CAR 6:0;OH

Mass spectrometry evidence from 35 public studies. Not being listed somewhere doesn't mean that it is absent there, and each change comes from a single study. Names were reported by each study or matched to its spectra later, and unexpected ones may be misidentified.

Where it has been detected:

blood plasma (Homo sapiens) — 6 studies
blood serum (Mus musculus) — 5 studies
blood serum (Homo sapiens) — 4 studies
liver (Mus musculus) — 3 studies
urine (Homo sapiens) — 2 studies
gastrocnemius muscle (Mus musculus) — 2 studies
brain (Mus musculus) — 2 studies
colostrum (Homo sapiens) — 1 study
breast milk (Homo sapiens) — 1 study
patient-derived xenograft tumor (Homo sapiens with Mus musculus) — 1 study
breast tumor (Homo sapiens) — 1 study
meconium (Homo sapiens) — 1 study
glioblastoma xenograft (Homo sapiens with Mus musculus) — 1 study
pancreas (Homo sapiens) — 1 study
Panc 10.05 cells (Homo sapiens) — 1 study
colon (Macaca fascicularis) — 1 study
lung (Mus musculus) — 1 study
blood plasma (Mus musculus) — 1 study
lens (Mus musculus) — 1 study
lens fiber cells (Mus musculus) — 1 study
epididymal white adipose tissue (Mus musculus) — 1 study
skeletal muscle (Mus musculus) — 1 study
visceral white adipose tissue (Mus musculus) — 1 study
prostate (Mus musculus) — 1 study
placenta (Mus musculus) — 1 study
fetal serum (Mus musculus) — 1 study
striatum (Mus musculus) — 1 study
blood serum (Rattus norvegicus) — 1 study
heart (Sus scrofa) — 1 study

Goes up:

podophyllotoxin (20 mg/kg/day) vs control [serum of Sprague-Dawley rats]: 2.9× (n=7)
high-fat diet vs standard diet, wild type [blood serum of adult male C57BL/6J mice]: 1.7× (n=4)
high-fat diet vs standard diet, NQO1 transgenic [blood serum of adult male C57BL/6J mice]: 1.5× (n=5)
calorie restriction in two meals (fasted overnight) vs ad libitum feeding (not fasted) [blood serum of 87-week-old female C57BL/6J mice]: 1.6× (n=8)
stroke ipsilateral vs sham, 1 day [brain tissue (cortex, hippocampus and thalamus) of male C57BL/6J mice]: 1.6× (n=6)
stroke ipsilateral vs sham, 2 weeks [brain tissue (cortex, hippocampus and thalamus) of male C57BL/6J mice]: 2× (n=6)
stroke ipsilateral vs sham, 8 weeks [brain tissue (cortex, hippocampus and thalamus) of male C57BL/6J mice]: 1.6× (n=6)
high-fat diet vs standard diet, NQO1 transgenic [epididymal white adipose tissue of adult male C57BL/6J mice]: 2.8× (n=5)
high-fat diet vs standard diet, wild type [skeletal muscle of adult male C57BL/6J mice]: 2× (n=5)
high-fat diet vs standard diet, NQO1 transgenic [skeletal muscle of adult male C57BL/6J mice]: 1.9× (n=5)
high-fat diet vs standard diet, NQO1 transgenic [visceral white adipose tissue of adult male C57BL/6J mice]: 2.5× (n=5)

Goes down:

postnatal day 56 vs postnatal day 21, vehicle-treated [mid-brain segment including basal ganglia of C57BL/6 mice]: 2.1× (n=6)
smoking cessation after 3 months vs continued cigarette smoke, 6 months [lung of female ApoE-/- mice]: 1.6× (n=9)